## TG 16:0_34:2

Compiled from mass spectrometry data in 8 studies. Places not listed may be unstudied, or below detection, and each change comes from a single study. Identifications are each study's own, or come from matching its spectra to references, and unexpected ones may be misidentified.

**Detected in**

• N/TERT-1 cells (Homo sapiens) | 1 study
• 786-O xenograft tumor (Homo sapiens with Mus musculus) | 1 study
• blood serum (Homo sapiens) | 1 study
• blood plasma (Homo sapiens) | 1 study
• breast cancer cell lines (Homo sapiens) | 1 study
• EO771 cells (Mus musculus) | 1 study
• blubber (Tursiops truncatus) | 1 study

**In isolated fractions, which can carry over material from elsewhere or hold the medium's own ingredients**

• BV-2 cells, culture medium (Mus musculus) | 1 study

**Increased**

• mouse EO771 breast cancer cells; palmitoleic acid (5 µM, 2 days) vs DMSO: 4.5× (n=3)